## Polar metabolites of the human red blood cell fraction, positive-ion HILIC LC-MS

The cell pellet from a gentle spin of heparinized blood, drawn four times within a day from one healthy adult, was quenched in cold methanol. It was analysed by HILIC Orbitrap mass spectrometry in positive-ion mode. Red cells carry large stores of glutathione and adenine nucleotides to guard against oxidative damage and to run their energy metabolism.

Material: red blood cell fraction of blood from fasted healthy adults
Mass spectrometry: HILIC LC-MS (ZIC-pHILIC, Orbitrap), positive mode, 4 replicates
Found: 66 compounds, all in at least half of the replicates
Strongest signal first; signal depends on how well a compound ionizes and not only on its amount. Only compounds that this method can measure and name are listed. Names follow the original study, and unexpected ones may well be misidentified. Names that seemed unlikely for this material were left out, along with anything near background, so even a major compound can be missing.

1. Glutathione disulfide
2. ATP
3. Carnitine
4. CAR 2:0
5. Betaine
6. Hypaphorine
7. Phenylalanine
8. ADP
9. Creatinine
10. Stachydrine
11. Ergothioneine
12. CAR 3:0
13. Trimethyllysine
14. Nicotinamide
15. Tryptophan
16. Glutamine
17. NAD+
18. Citrulline
19. AMP
20. Histidine
21. Glycerophosphocholine
22. 3-Carboxypropyl trimethylammonium
23. N-Acetylglucosamine
24. Ophthalmic acid
25. Caffeine
26. Threonine
27. Glucosamine
28. CAR 10:0
29. CAR 4:0
30. Methionine
31. CAR 5:0
32. Adenine
33. NADP+
34. Pantothenic acid
35. Methyllysine
36. 1-Methyladenosine
37. CAR 8:0
38. S-Methylergothioneine
39. CDP-choline
40. GDP-glucose
41. CAR 12:0
42. Hippuric acid
43. Dimethyllysine
44. CAR 6:0
45. IMP
46. Phosphocreatine
47. S-Adenosylhomocysteine
48. Kynurenine
49. Cytidine
50. NADH
51. 2-Aminoadipic acid
52. Arginine
53. CAR 14:0
54. N2-Acetyllysine
55. N-Acetylornithine
56. N-Acetylarginine
57. N6-Acetyllysine
58. N-Acetylglutamic acid
59. Hercynine
60. N-Acetylleucine or N-Acetylisoleucine
61. Glutamic acid methyl ester
62. NADPH
63. S-Adenosylmethionine
64. 1-Methylguanosine	found in 3 of 4
65. Phenylalanine betaine
66. Argininosuccinic acid

Glutathione disulfide and ATP head the list, with ADP, AMP, NAD+ and nicotinamide also prominent. Much of the disulfide may come from reduced glutathione oxidizing during handling. Ergothioneine, a diet-derived antioxidant taken up by red cells, and ophthalmic acid, a glutathione analogue, are also detected, together with carnitines and amino acids.